## Metabolites in brain tissue (cortex, hippocampus and thalamus) of aged naive male C57BL/6J mice [1-318 of 637]

A piece of about 50 mg spanning cortex, hippocampus and thalamus was taken from one hemisphere of 18-month-old male C57BL/6J mice. The mice had no surgery and were the unoperated aged controls in a study of recovery after distal middle cerebral artery occlusion stroke. Metabolites were surveyed by untargeted liquid chromatography with tandem mass spectrometry.

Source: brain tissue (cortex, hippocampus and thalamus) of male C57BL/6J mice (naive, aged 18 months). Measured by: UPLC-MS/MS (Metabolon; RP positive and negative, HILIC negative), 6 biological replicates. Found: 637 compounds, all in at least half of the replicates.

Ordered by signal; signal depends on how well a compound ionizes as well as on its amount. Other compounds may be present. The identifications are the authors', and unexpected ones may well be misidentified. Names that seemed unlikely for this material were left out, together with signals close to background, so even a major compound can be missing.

Glutamic acid; Creatine; Glutamine; Stearic acid; Palmitic acid; Adenosine; Aspartic acid; Oleic acid or Vaccenic acid; N-Acetylaspartic acid; GABA.
Arachidonic acid; PC 16:0_18:1; Threonic acid; Choline; Lactic acid; PC 18:0_18:1; CAR 2:0; PC 16:0_22:6; Nicotinamide; PC 16:0_20:4.
Glycerophosphocholine; Arginine; Phosphate; Glutathione; PC 18:0_20:4; Phosphocholine; Alanine; Homocarnosine; Phenylalanine; Carnitine.
PC 16:0_16:0; Methyl phosphate; AMP; Betaine; Proline; Docosahexaenoic acid; PC 16:0_16:1 (tentative); Creatinine; Leucine; Lysine.
Carnosine; Isoleucine; Methionine; PS 18:0_18:1; PC 18:0_22:6; Taurine; Serine; Pantothenic acid; Threonine; Malic acid.
MG 18:1; CAR 16:0; myo-Inositol; PC 16:0_18:0; Deoxycarnitine; HexCer 18:1;O2/24:1 (tentative); Glyceric acid; Valine; SM 18:1;O2/18:0; PE 18:0_20:4.
Ascorbic acid; MG 16:0; SM 18:1;O2/18:1 or SM 18:2;O2/18:0; Erythronic acid (tentative); PC 18:1_22:6 (tentative); Inosine; CAR 18:1; LPC 16:0; HexCer 18:1;O2/24:1;OH (tentative); PC 16:0_20:3 (tentative).
Acetylcholine; PC 18:1_18:1; Glycine; PE P-18:1/18:1 (tentative); PE 16:0_22:6 (tentative); Tyrosine; 5-Aminovaleric acid betaine; Citric acid; SM 18:1;O2/24:1 or SM 18:2;O2/24:0 (tentative); Adenine.
Succinic acid; PS 18:1_18:1; Glutathione disulfide; FA 20:1; Guanosine; Asparagine; Glycerol 3-phosphate; Tryptophan; Cer 18:2;O2/18:0 (tentative); Urea.
FA 22:4; N6,N6,N6-Trimethyllysine; Cysteine; Glycerophosphoethanolamine; Cholesterol; PE 18:1_20:4 (tentative); CAR 14:0; PE 18:1_18:1; Linoleic acid; 3-Hydroxy-3-methylglutaric acid.
PE 18:0_18:1; PE P-18:0/20:4 (tentative); PE 18:0_22:6 (tentative); PI 18:0_20:4; PC 14:0_16:0; PE P-18:0/18:1; LPC 18:0; N-Acetylaspartylglutamic acid; Dopamine; Cer 18:1;O2/18:0 (tentative).
SM 34:1;O2; gamma-Glu-Glu; LPC 18:1; DG 18:0_20:4 (tentative); PE 16:0_18:1; Cystathionine; PE 16:0_20:4 (tentative); Palmitoleic acid; PC 18:0_18:2 (tentative); GMP.
CAR 18:0; Fumaric acid; Xanthine; PS 18:0_20:4; Cytidine; FA 20:3; CAR 20:4; PE P-16:0/20:4 (tentative); PE P-16:0/18:1 (tentative); trans-4-Hydroxyproline.
gamma-Glu-Gln; PE 18:1_22:6 (tentative); CAR 16:1 (tentative); IMP; Pyroglutamic acid; Sphingosine; alpha-Tocopherol; SM 38:1;O2 (tentative); Ergothioneine; HexCer 18:1;O2/18:0.
Uridine; N-Acetylglutamic acid; PS 16:0_18:1; 5'-Methylthioadenosine; 1-Methyl-4-imidazoleacetic acid; CAR 4:0;OH; 4-Guanidinobutanoic acid; Pipecolic acid; Citrulline; Phosphoethanolamine.
beta-Alanine; Spermidine; CAR 3:0; Cysteine-glutathione disulfide; Isocitric acid; PI 16:0_20:4 (tentative); DG 16:0_20:4 (tentative); DG 18:1_20:4 (tentative); Cys-Gly; HexCer 18:1;O2/22:1 (tentative).
Myristic acid; NAD+; PI 18:1_20:4 (tentative); SM 36:0;O2 (tentative); 3-Hydroxyisovalerylcarnitine; Guanidoacetic acid; LPE 18:0; Hypoxanthine; PC P-16:0/18:1 (tentative); CAR 4:0.
PC 18:2_20:4 (tentative); FA 22:1; MG 20:4; Trigonelline; Arachidic acid; Stachydrine; DG 16:0_22:6 (tentative); PC P-16:0/16:0 (tentative); Mead acid; Heptadecanoic acid.
N-Acetylneuraminic acid; Sphingadienine; 1-Methylhistidine; PG 16:0_18:1; N-Acetylarginine; LPE P-18:1 (tentative); FA 22:5; CMP; HexCer 18:1;O2/23:1 (tentative); Cer 18:1;O2/22:1 (tentative).
2-Oxoglutaric acid; CAR 5:0;DC; Ribose 1-phosphate; N-Acetylglutamine; CAR 12:0; SM 41:2;O2 (tentative); ADMA or SDMA; N6,N6-Dimethyllysine; Palmitoylethanolamide; CAR 20:1 (tentative).
Ornithine; LPE 18:1; Dehydroascorbic acid; Serotonin; Pentadecanoic acid; DG 18:0_22:6 (tentative); Pyruvic acid; 2-Hydroxyglutaric acid; Pyridoxal; CAR 18:2 (tentative).
Argininic acid (tentative); Uracil; Arabonic acid or Xylonic acid; Aconitic acid; Mannitol or Sorbitol; CAR 14:1 (tentative); HexCer 18:1;O2/20:0 (tentative); LPE 16:0; Glycerol; Oleoyl ethanolamide.
SM 18:1;O2/22:0 (tentative); N6-Methyllysine; PE 16:1_18:1 (tentative); 1-Methylhistamine; 4-(Methylamino)butanoic acid; Histidine; MG 16:1 (tentative); LPE 20:4 (tentative); S-Adenosylmethionine; SM 18:2;O2/16:0 or SM 18:1;O2/16:1 (tentative).
Pyridoxamine 5'-phosphate; Ribonic acid; C-Glycosyltryptophan; Argininosuccinic acid; Glycerophosphoglycerol; CAR 5:0; Hypotaurine; SM 35:1;O2; FA 17:1; SM 42:3;O2 (tentative).
N-Acetylserine; PC 16:0_18:3 (tentative); Saccharopine; LPE P-18:0 (tentative); UMP; PE 16:0_18:0 (tentative); SM 37:1;O2 (tentative); CoA-glutathione (tentative); EPA; Spermine.
PE 18:1_18:2 (tentative); 4-Hydroxyphenyllactic acid; N1-Methyl-4-pyridone-3-carboxamide; Stearoyl ethanolamide; MG 22:6; 2,4-Dihydroxybutanoic acid; Imidazolelactic acid; MG 18:2; PC 18:2_18:2; LPC 16:0 (tentative).
Cer 38:1;O2 (tentative); Nonadecanoic acid; SM 18:1;O2/23:0 (tentative); N-Acetylmethionine; gamma-Glu-Cys; SM 18:1;O2/24:0; Adenylosuccinic acid; FA 19:1; Thiamine monophosphate; PC 14:0_20:4 (tentative).
Pyridoxamine; LPE P-16:0 (tentative); LPI 16:0; 2-Hydroxyadipic acid; PC 18:0_18:0; Hexose diphosphate; 2-Hydroxy-3-methylbutyric acid; Sphinganine; HexCer 18:1;O2/16:0; 3-Aminoisobutyric acid: detected in 4 of 6.
N6-Carboxymethyllysine; SM 18:1;O2/14:0 or SM 16:1;O2/16:0 (tentative); LPI 20:4 (tentative); CAR 17:0 (tentative); LPG 18:1 (tentative); N-Acetylalanine; N-Acetyl-2-aminoadipic acid; DG 18:1_18:1 (tentative); FA 22:3 (tentative); Orotic acid.
CAR 3:0;DC; CAR 20:0 (tentative); beta-Citrylglutamic acid; FA 24:6; Gulonic acid (tentative); 2-Hydroxypalmitic acid; Arabitol or Xylitol; CAR 22:6 (tentative); SM 18:0;O2/16:0 (tentative); N1-Acetylspermidine.
N-Palmitoyltaurine; 2-Hydroxystearic acid; Methionine sulfoxide; 1,5-Anhydroglucitol; LPI 18:1; CAR 16:0;OH; LPC 16:1 (tentative); Trimethylamine N-oxide; LPS 18:0 (tentative); N-Acetylglucosaminylasparagine.
Cer 18:1;O2/16:0; LacCer 18:1;O2/18:0 (tentative); N-Monomethylarginine; Inositol 1-phosphate; ADP; gamma-Glu-Gly; 2,3-Dihydroxybutyric acid; CAR 20:3 (tentative).

Glutamate, creatine and glutamine lead the list, with N-acetylaspartate and GABA also near the top, a set typical of neurons and glia, and the brain dipeptides homocarnosine and carnosine are also prominent. Signal intensity depends on how well each compound ionizes, so ranks across chemical classes are only a rough guide to amount.